# Serum bile acids in Chinese adults with dyslipidemia after three months on a low-phytosterol diet

Adults with dyslipidemia took part in a randomized feeding trial comparing diets high or low in plant sterols (phytosterols), delivered mainly through different edible oils. This serum was collected at the end of the three-month low-phytosterol arm, which used a control cooking oil. Phytosterols reduce intestinal cholesterol absorption and may also act on gut bacteria that deconjugate bile acids through bile salt hydrolase. Bile acids were measured with a targeted LC-MS assay against authentic standards.

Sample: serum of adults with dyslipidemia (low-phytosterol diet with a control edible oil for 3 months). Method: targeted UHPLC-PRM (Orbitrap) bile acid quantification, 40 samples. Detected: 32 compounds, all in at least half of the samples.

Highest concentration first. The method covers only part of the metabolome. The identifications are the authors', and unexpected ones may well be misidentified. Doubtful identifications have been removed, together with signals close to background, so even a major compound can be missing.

  Glycochenodeoxycholic acid
  Chenodeoxycholic acid
  Glycodeoxycholic acid
  Glycocholic acid
  Isoursodeoxycholic acid
  Deoxycholic acid
  Glycoursodeoxycholic acid
  Sulfolithocholylglycine
  Ursodeoxycholic acid
  Cholic acid
  Glycochenodeoxycholic acid 3-sulfate
  Taurochenodeoxycholic acid
  Glycochenodeoxycholic acid 3-glucuronide
  Glycodeoxycholic acid 3-sulfate
  Glycoursodeoxycholic acid 3-sulfate
  Glycodeoxycholic acid 3-glucuronide
  Chenodeoxycholic acid 3-glucuronide
  Isodeoxycholic acid
  Taurocholic acid
  Tauroursodeoxycholic acid
  7-Ketolithocholic acid
  Taurolithocholic acid 3-sulfate
  Taurodeoxycholic acid
  Glycohyocholic acid
  Hyocholic acid
  Glycolithocholic acid
  12-Ketolithocholic acid
  Lithocholic acid
  Norcholic acid
  Isoallolithocholic acid or Isolithocholic acid
  3beta-Cholic acid
  Lithocholic acid 3-sulfate

Glycine conjugates such as glycochenodeoxycholic, glycodeoxycholic and glycocholic acid outrank their taurine counterparts, as expected for human bile. Free chenodeoxycholic acid also ranks high. Secondary bile acids made by gut bacteria, including deoxycholic, ursodeoxycholic and isoursodeoxycholic acid, appear alongside sulfated and glucuronidated forms produced by host detoxification.